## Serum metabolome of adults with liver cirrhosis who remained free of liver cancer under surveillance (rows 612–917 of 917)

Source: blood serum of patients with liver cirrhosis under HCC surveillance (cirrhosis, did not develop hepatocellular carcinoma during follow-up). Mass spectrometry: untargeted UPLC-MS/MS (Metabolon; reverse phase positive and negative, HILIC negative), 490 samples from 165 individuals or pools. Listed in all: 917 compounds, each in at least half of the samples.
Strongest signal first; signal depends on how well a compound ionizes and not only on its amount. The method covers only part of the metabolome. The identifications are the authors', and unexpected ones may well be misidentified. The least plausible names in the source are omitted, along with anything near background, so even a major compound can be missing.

Dopamine 3-O-sulfate; 2,3-Dihydroxy-2-methylbutanoic acid; 2-Hydroxylauric acid; HexCer 18:2;O2/23:0 (tentative); 12-HETE; 2-Hydroxyheptanoic acid (tentative); Adenine; Mesobilirubinogen; Fibrinopeptide A (7-16) (tentative); MG 20:3; Heptanoic acid; Orotidine; Sphingosine; Hyocholic acid; 6-Bromotryptophan; Sucrose; Dihomo-linolenoylcholine; Caffeic acid sulfate; N-Oleoyl taurine; CAR 24:1 (tentative); N-Acetylcadaverine; N6-Acetyllysine; Salicyluric acid; 4-Allylpyrocatechol sulfate; Glycolithocholic acid; Cysteic acid; MG 18:3.
5alpha-Androstane-3beta,17beta-diol disulfate; CAR 4:0;DC; Fibrinopeptide A (3-15) (tentative); N-Acetylproline; N-Acetyl-beta-alanine; 6-Oxopiperidine-2-carboxylic acid; 12,13-DiHOME; Methyl indole-3-acetate; Lanthionine; Pimeloylcarnitine or 3-Methyladipoylcarnitine; Tetradecadienedioic acid (tentative); 2-Hydroxyeicosanoic acid (tentative); Cer 18:0;O2/18:0 (tentative); Homocitrulline; Oxindole; Alliin; Succinimide; CAR 20:0 (tentative); 3-Hydroxyhippuric acid; 4-Hydroxyphenylacetic acid; LPG 16:0 (tentative); Perfluorooctanoic acid; N-Acetylasparagine; CAR 9:0; Cortisone; Cholest-4-en-3-one; 5alpha-Pregnane-3beta,20alpha-diol disulfate.
Nervonic acid (tentative); Hercynine (tentative); gamma-Glu-Glu; Valeric acid; 1-Methylhistidine; 1-Methyl-5-imidazolelactic acid; CAR 22:6 (tentative); CAR 18:1;OH; Thyroxine; Fibrinopeptide A (8-16) (tentative); Cer 32:1;O2 (tentative); Tauroursodeoxycholic acid sulfate; gamma-CEHC; Methylsuccinoylcarnitine; N-Acetylphenylalanine; DG 16:0_18:2 (tentative); Ethyl beta-D-glucopyranoside; Tyramine O-sulfate; Maltose; 2-Aminooctanoic acid; C-Glycosyltryptophan; 2-Methoxyresorcinol sulfate; LPC 24:0; Cysteinesulfinic acid; Linoleoyl ethanolamide; 3-Hydroxy-2-methylpyridine sulfate; gamma-Glutamyl-2-aminobutyric acid.
Ribitol; 9,10-DiHOME; LPE P-18:1 (tentative); gamma-Glu-Tyr; Benzoylcarnitine (tentative); 2-Naphthol sulfate; Hydrocinnamic acid; Cer 18:2;O2/18:0 (tentative); S-(2-Carboxyethyl)cysteine; PE 18:2_20:4 (tentative); gamma-Glu-Ala; Docosahexaenoylcholine; 3-(3-Hydroxyphenyl)propanoic acid; Vanillylmandelic acid; 2-Aminoadipic acid; Hexanoylglutamine; Epiandrosterone sulfate; Stearoyl ethanolamide; N-Linoleoyltaurine (tentative); Spermidine; N-Acetyltaurine; 21-Hydroxypregnenolone disulfate; CAR 22:4 (tentative); Azelaic acid; Campesterol; Ethyl alpha-glucopyranoside; Cytosine.
N-Acetylglutamine; N6-Carboxymethyllysine; Dihydrouracil; Mead acid; LPA 16:0; Carboxyethyl-GABA; Phenylacetic acid; N-Acetylvaline; N-Palmitoyltaurine; N-Acetyl-2-aminoadipic acid; Pristanic acid; Glycerol 3-phosphate; Ferulic acid 4-sulfate; Sphinganine; Pantoic acid; Cytidine; Sphinganine 1-phosphate; 2-Hydroxyglutaric acid; Arabinose; PS 18:0_18:1; p-Cresol glucuronide (tentative); HexCer 18:1;O2/23:1 or HexCer 17:1;O2/24:1 (tentative); 4-Vinylguaiacol sulfate; 2-Methoxyhydroquinone sulfate; Sphingadienine; 1,3-Dimethyluric acid; cis-Urocanic acid.
Fibrinopeptide A, phosphono-Ser(3) (tentative); 3-Methylcytidine; 3-Indoleglyoxylic acid; DG 34:3 (tentative); N-Carbamoylalanine; N-Stearoyltaurine; CAR 22:0 (tentative); 5-Hydroxyhexanoic acid; Indoleacetylcarnitine (tentative); Sedoheptulose; LPG 18:0; Taurodeoxycholic acid; Androstenediol monosulfate; Phenylpyruvic acid; Eugenol sulfate; 2-Isopropylmalic acid; Val-Leu; 2,3-Dihydroxypyridine; Methyl glucopyranoside; N,N-Dimethyl-5-aminovaleric acid; 1,3,7-Trimethyluric acid; DG 16:1_18:2 (tentative); N-Acetyltryptophan; Methyl phosphate; Hydantoin-5-propionic acid; Dopamine 4-sulfate; 3-Ethylcatechol sulfate.
Gentisic acid; N-Acetyltyrosine; Androstanediol monosulfate; Thr-Phe; Vanillic alcohol sulfate; 4-Hydroxyglutamic acid; Retinal; Sebacic acid; Lactose; FA 12:1;DC (tentative); N-Acetylcitrulline; 1-Methyluric acid; N-Acetylglucosaminylasparagine; 2-Hydroxydecanedioic acid; 4-Hydroxyphenylacetylglutamine; 11beta-Hydroxyandrosterone 3-glucuronide; Hydroquinone sulfate; o-Cresol sulfate; N6-Carbamoylthreonyladenosine; N-Acetyl-3-methylhistidine (tentative); Dihydroferulic acid; N-Acetylmethionine sulfoxide; beta-Sitosterol; 1-Methylhistamine; N-Acetylaspartylglutamic acid; Cortolone glucuronide; Fibrinopeptide A (4-15) (tentative).
Androsterone glucuronide; Leu-Gly; N2,N5-Diacetylornithine; Suberic acid; CAR 22:5 (tentative); N-Acetylleucine; 3-Hydroxysebacic acid; N-Formylanthranilic acid; Tetrahydrocortisol glucuronide; Isoursodeoxycholic acid sulfate; N-Acetylhistidine; MG 22:6; 4-Methylguaiacol sulfate; Vanillactic acid; Linoleoylglycine; Cinnamoylglycine; N-Acetylisoleucine; MG 15:0; N-Stearoylserine (tentative); Deoxyuridine; 3-Hydroxydodecanedioic acid (tentative); Argininosuccinic acid; cis-3,4-Methyleneheptanoylglycine; 2-Hydroxycaproic acid; Guanosine; Desaminotyrosine; Umbelliferone sulfate.
beta-Citrylglutamic acid; Xylose; Tartaric acid; DG 18:2_22:6 (tentative); Glycerophosphoinositol (tentative); Lithocholic acid sulfate; Riboflavin; Nicotinamide riboside; 2'-O-Methyluridine; Propyl 4-hydroxybenzoate sulfate; Acisoga; Uracil; 5alpha-Pregnane-3beta,20alpha-diol monosulfate; gamma-Glu-Trp; Picolinoylglycine; CAR 3:0;DC; 5-Hydroxydecanoic acid; 2-Acetamidophenol sulfate; 2-Butenoylglycine; trans-2-Hexenoylglycine; 5alpha-Pregnane-3beta,20beta-diol monosulfate; LPC 26:0 (tentative); 12-HHTrE; N-Acetylalliin; 3beta-Hydroxy-5-cholenoic acid; 4-Acetylphenol sulfate; Pyrraline.
Val-Gly; Succinoyltaurine; 4-Methoxyphenol sulfate; 8-Methoxykynurenic acid; 5alpha-Androstane-3alpha,17beta-diol disulfate; Guanidinosuccinic acid; 7-Ketodeoxycholic acid; 3,7-Dimethyluric acid; 2-Methylguanosine; 3-(3-Amino-3-carboxypropyl)uridine (tentative); Maltol sulfate; Ile-Gly; Deoxycholic acid 12-sulfate (tentative); Undecanedioic acid; 5-Hydroxyindoleacetic acid; 2,4-Dimethylphenol sulfate or 2,5-Dimethylphenol sulfate; Vanilloylglycine; delta-CEHC; N-Acetylkynurenine; 3-Methoxytyramine sulfate; PE 16:0_16:0 (tentative); Succinyladenosine; Indoleacetyl glutamine; Dihydroferulic acid sulfate; 17alpha-Hydroxypregnanolone glucuronide; Saccharin; Glycerophosphoserine (tentative).
Tetrahydrocortisone glucuronide; Isovalerylglycine; Phenylacetylglutamic acid; Homovanillic acid; 4-Acetylcatechol sulfate; N-Carbamoylvaline; S-Adenosylhomocysteine; Isobutyrylglycine; Metabolonic lactone sulfate; 3-Acetylphenol sulfate; N6-Methyladenosine; gamma-CEHC glucuronide (tentative); 4-Methylhexanoylglutamine; Chenodeoxycholic acid sulfate; Xanthosine; Tetrahydrocortisol sulfate; Propionylglycine; Anandamide; S-Carboxymethylcysteine; Glycocholic acid glucuronide; Isoeugenol sulfate; Phe-Gly; 5-Hydroxyindole sulfate; Xanthurenic acid; N-Formylphenylalanine; Methyl vanillate sulfate; alpha-CMBHC glucuronide.
Phenylacetylglycine; AMP; Indole-3-carboxylic acid; Ferulylglycine; Cholic acid glucuronide; 17alpha-Hydroxypregnenolone 3-sulfate; cAMP; Capryloylglycine; FAD.